## Small molecules in feces of captive Malayan and Chinese pangolins (negative-mode LC-MS)

Fresh feces were collected from rescued adult Malayan pangolins (Manis javanica) and Chinese pangolins (Manis pentadactyla) held at a wildlife rescue centre in southern China. The animals were either healthy or naturally infected with canine parvovirus, a virus that attacks the lining of the gut and causes diarrhoea and vomiting, and both groups are pooled here. Feces hold what is left of the diet after digestion (pangolins eat ants and termites), together with bile and the products of gut bacteria. The extracts were surveyed by reverse-phase liquid chromatography-mass spectrometry in negative ion mode, which favours acidic compounds such as fatty acids, bile acids and organic acids.

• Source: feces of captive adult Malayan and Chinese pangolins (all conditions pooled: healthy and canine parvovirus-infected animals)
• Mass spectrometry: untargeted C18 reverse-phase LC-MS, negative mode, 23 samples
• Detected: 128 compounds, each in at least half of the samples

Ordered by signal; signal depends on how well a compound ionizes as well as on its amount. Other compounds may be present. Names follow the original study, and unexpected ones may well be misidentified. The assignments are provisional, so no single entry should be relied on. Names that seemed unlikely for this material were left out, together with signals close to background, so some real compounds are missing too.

• Linoleic acid
• alpha-Linolenic acid
• Palmitoleic acid
• Oleic acid
• Azelaic acid
• Deoxycholic acid
• Lauric acid
• Myristic acid
• Arachidonic acid
• Isovaleric acid
• Cholic acid
• 7-Ketodeoxycholic acid
• Palmitic acid
• 12-Ketolithocholic acid
• Ursodeoxycholic acid
• EPA
• Lithocholic acid
• 13-HODE
• Hydrocinnamic acid
• Pentadecanoic acid
• Valine
• Suberic acid
• FA 20:1
• Benzoic acid
• Cholesterol sulfate
• Phenyllactic acid
• Sebacic acid
• Stearic acid
• Myristoleic acid
• 3-Hydroxyphenylacetic acid
• Heptadecanoic acid
• Glutamic acid
• Alanine
• Hydroxyisocaproic acid
• Docosapentaenoic acid
• Lactic acid
• Acetylglycine
• 12,13-DiHOME
• Propionic acid
• FA 22:6
• Adrenic acid
• FA 20:2
• N-Acetylglucosamine
• Indole-3-propionic acid
• 9-OxoODE
• Taurine
• Caproic acid
• Aspartic acid
• Indole-3-carboxaldehyde
• 7,12-Diketolithocholic acid
• Pantothenic acid
• gamma-Glu-Val
• Dodecanedioic acid
• 3-Hydroxymyristic acid
• Phenylacetic acid
• Proline
• Hexadecanedioic acid
• 3-(3-Hydroxyphenyl)propanoic acid
• Taurochenodeoxycholic acid
• Tetradecanedioic acid
• Asp-Val
• GABA
• 4-Hydroxybenzoic acid
• 2-Aminoadipic acid
• Pimelic acid
• Glycine
• N-Acetylneuraminic acid
• Pyroglutamic acid
• Ile-Asp
• 4-Hydroxyproline
• Indole-3-carboxylic acid
• Methionine
• LPE 16:0
• Mannose
• Citrulline
• Gly-Val
• 3-Hydroxydodecanoic acid
• Thymidine
• Ala-Asp
• LPE 18:1
• Thymine
• Met-Ser
• Deoxyinosine
• Uracil
• Nicotinic acid
• Isobutyrylglycine
• 9,12,13-TriHOME
• Indolelactic acid
• Gly-Leu
• Taurolithocholic acid
• Malic acid
• 3-Hydroxyisovaleric acid
• Caprylic acid
• Glycolic acid
• 3-Hydroxyoctanoic acid
• 3-Hydroxyhippuric acid
• Leu-Leu
• Homovanillic acid
• Creatinine
• Glu-Leu
• Ala-Leu
• Hydroxyphenyllactic acid
• Methylmalonic acid
• Phenylpyruvic acid
• Leu-Val
• 2-Methylbutyrylglycine
• LPE 18:2
• Gly-Phe
• 4-Hydroxycinnamic acid
• Uric acid
• 3-Hydroxydecanoic acid
• 3,4-Dihydroxyphenylacetic acid
• Adipic acid
• Uridine
• 3-Hydroxyhexadecanoic acid
• Glutaric acid
• Adenine
• 3-Hydroxybutyric acid
• Pro-Hyp
• AMP
• Tiglylglycine
• Bilirubin
• Indoleacrylic acid
• 3-Hydroxyphenyllactic acid
• LPI 18:1
• Glu-Phe
• Phosphate
• 3-Hydroxyanthranilic acid

Free long-chain fatty acids lead the list, chiefly linoleic, alpha-linolenic, palmitoleic and oleic acids. Bile acids are also prominent, interleaved with the fatty acids, including the primary bile acid cholic acid and bacterially modified forms such as deoxycholic, lithocholic, ursodeoxycholic and several keto bile acids. Further down are aromatic acids that gut microbes make from amino acids, such as hydrocinnamic, phenyllactic and indole-3-propionic acids. Healthy animals and infected animals with diarrhoea are combined, so the ranking mixes two gut states. The 23 samples come from only 12 animals, so some are repeat samples of the same individuals.